Semipolar metabolites in Arabidopsis thaliana rosettes after 24 hours of high versus control light

Soil-grown Arabidopsis thaliana Columbia plants were exposed to high light (1330 µmol/m²/s), about ten times the growth intensity, or kept at control light (130 µmol/m²/s), and whole rosettes were harvested after 24 hours. High light drives excess excitation energy and oxidative stress in chloroplasts, and plants acclimate by remodelling photosynthesis and accumulating protective compounds. Semipolar metabolites were profiled by untargeted reverse-phase LC-MS/MS in negative ion mode.

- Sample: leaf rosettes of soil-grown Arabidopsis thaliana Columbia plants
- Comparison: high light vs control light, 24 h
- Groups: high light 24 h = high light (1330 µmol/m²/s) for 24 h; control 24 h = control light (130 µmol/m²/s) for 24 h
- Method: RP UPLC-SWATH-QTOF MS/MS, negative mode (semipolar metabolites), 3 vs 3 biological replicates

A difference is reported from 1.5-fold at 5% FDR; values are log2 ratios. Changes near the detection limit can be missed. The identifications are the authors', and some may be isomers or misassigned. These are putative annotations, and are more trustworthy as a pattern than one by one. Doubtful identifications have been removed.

Of 34 compounds compared, 16 were higher and none lower in “high light 24 h” than in “control 24 h”.

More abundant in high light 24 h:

| metabolite | log2 ratio |
| --- | --- |
| Coumaroyl hexoside (tentative) | +5.3 |
| Jasmonic acid | +3.8 |
| Phenylalanine | +3.1 |
| 9-HOTrE | +2.6 |
| 1-O-Sinapoyl-beta-D-glucose | +2.6 |
| 4-Hydroxycinnamic acid | +2.3 |
| Kaempferol 3-O-glucoside-7-O-rhamnoside | +1.9 |
| LPE 16:0 | +1.5 |
| Isoquercitrin | +1.3 |
| LPC 16:0 | +1.3 |
| MGMG 18:3 | +1.2 |
| LPC 18:3 | +1.1 |
| Kaempferol 3-rhamnoside 7-rhamnoside | +1.0 |
| LPC 18:2 | +1.0 |
| Sinapic acid | +0.7 |
| 9-HODE | +0.7 |

Rising compounds span the phenylpropanoid pathway, from phenylalanine through hydroxycinnamic acids and their hexose esters to kaempferol and quercetin glycosides, consistent with induction of UV- and light-protective phenolics. Oxylipins including jasmonic acid, 9-HOTrE and 9-HODE, along with several lysophospholipids and a galactolipid breakdown product, also increase. Annotations come from untargeted spectral matching, and the coumaroyl hexoside assignment is tentative.